Nicotianoside VIIIb

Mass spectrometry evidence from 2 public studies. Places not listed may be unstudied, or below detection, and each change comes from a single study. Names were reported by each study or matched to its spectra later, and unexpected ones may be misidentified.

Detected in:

  leaf (Nicotiana attenuata)	1 study
  shoot (Nicotiana tabacum)	1 study

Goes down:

  UGT91T1 silencing vs wild type, in leaves of 42-day-old elongated Nicotiana attenuata plants: 14-fold (n=5)